== Liver metabolites across diet and hepatocyte Klb knockout in mice (negative-ion LC-MS) ==

Mice carrying floxed Klb alleles, either intact or deleted in hepatocytes, were fed a control diet or a high-fat diet for 17 weeks before their livers were collected. Klb encodes β-Klotho, the obligate co-receptor for FGF21 and FGF15/19 signalling in liver, and the study asks whether its loss worsens diet-induced fat accumulation. Liver extracts were profiled by untargeted reversed-phase LC-MS in negative ion mode.

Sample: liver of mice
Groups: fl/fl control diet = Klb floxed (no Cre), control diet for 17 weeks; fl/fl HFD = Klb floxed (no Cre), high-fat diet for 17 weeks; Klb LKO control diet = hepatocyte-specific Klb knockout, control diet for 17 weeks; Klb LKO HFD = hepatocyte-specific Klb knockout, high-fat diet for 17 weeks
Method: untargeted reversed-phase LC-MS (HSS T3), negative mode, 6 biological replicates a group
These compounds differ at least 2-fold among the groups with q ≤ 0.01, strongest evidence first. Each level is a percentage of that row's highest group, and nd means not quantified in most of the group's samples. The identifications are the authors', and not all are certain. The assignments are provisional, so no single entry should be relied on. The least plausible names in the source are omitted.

{"name": "Glucose 1-phosphate", "fl/fl control diet": 100, "fl/fl HFD": 4, "Klb LKO control diet": 84, "Klb LKO HFD": 2}
{"name": "N-Acetylneuraminic acid", "fl/fl control diet": 30, "fl/fl HFD": 17, "Klb LKO control diet": 100, "Klb LKO HFD": 6}
{"name": "4-Pyridoxic acid", "fl/fl control diet": 12, "fl/fl HFD": 55, "Klb LKO control diet": 14, "Klb LKO HFD": 100}
{"name": "PC 18:2_18:2", "fl/fl control diet": 37, "fl/fl HFD": 93, "Klb LKO control diet": 32, "Klb LKO HFD": 100}
{"name": "PE P-18:0_20:4", "fl/fl control diet": 34, "fl/fl HFD": 100, "Klb LKO control diet": 31, "Klb LKO HFD": 73}
{"name": "Taurine", "fl/fl control diet": 45, "fl/fl HFD": 74, "Klb LKO control diet": 37, "Klb LKO HFD": 100}

Glucose 1-phosphate is high in both control-diet groups and very low in both high-fat groups, so diet rather than genotype drives it. The same holds in the other direction for PC 18:2_18:2 and PE P-18:0_20:4, which are higher on the high-fat diet. N-acetylneuraminic acid peaks in knockout livers on the control diet.